# Serum metabolites in lung-cancer-model mice treated with gefitinib versus untreated, negative-ion LC-MS

Mice carrying a model of non-small cell lung cancer were treated with gefitinib or left untreated, and their serum was profiled by untargeted negative-ion LC-MS. Gefitinib inhibits the EGFR tyrosine kinase and is used against EGFR-driven lung cancer; diarrhoea, rash and liver injury are its common side effects.

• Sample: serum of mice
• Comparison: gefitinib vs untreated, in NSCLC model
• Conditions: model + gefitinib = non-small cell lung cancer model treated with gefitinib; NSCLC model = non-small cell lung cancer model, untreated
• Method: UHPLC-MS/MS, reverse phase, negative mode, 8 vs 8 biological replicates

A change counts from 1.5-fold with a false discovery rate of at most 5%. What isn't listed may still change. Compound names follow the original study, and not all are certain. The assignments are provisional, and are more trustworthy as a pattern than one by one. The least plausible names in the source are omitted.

Of 115 compounds compared, 9 were higher and 5 lower in “model + gefitinib” than in “NSCLC model”.

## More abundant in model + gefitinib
• Taurochenodeoxycholic acid  5.2x, 8/8 agree, q=0.01
• Deoxycholic acid  4x, 8/8 agree, q=0.01
• 2-Oxoglutaric acid  2.9x, 8/8 agree, q=2e-05
• Kynurenine  1.9x, 7/8 agree, q=0.03
• Phenyllactic acid  1.9x, 8/8 agree, q=0.008
• 2-Oxobutanoic acid  1.7x, 8/8 agree, q=0.003
• LPC 20:5  1.6x, 7/8 agree, q=0.02
• Xanthurenic acid  1.6x, 8/8 agree, q=0.008
• Indolelactic acid  1.6x, 8/8 agree, q=0.008

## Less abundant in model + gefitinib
• Isobutyrylglycine  2.1x, 8/8 agree, q=0.008
• Cholesterol sulfate  2x, 8/8 agree, q=0.04
• Dihomo-gamma-linolenic acid  1.7x, 7/8 agree, q=0.04
• PE O-18:1_22:4  1.7x, 8/8 agree, q=0.04
• 3-Hydroxybutyric acid  1.7x, 8/8 agree, q=0.008

Bile acids are the clearest rises with gefitinib, taurochenodeoxycholic acid about fivefold and deoxycholic acid fourfold, which fits the drug's known effects on liver and gut. Several tryptophan metabolites (kynurenine, xanthurenic acid, indolelactic acid) are also higher, while 3-hydroxybutyric acid and isobutyrylglycine are lower.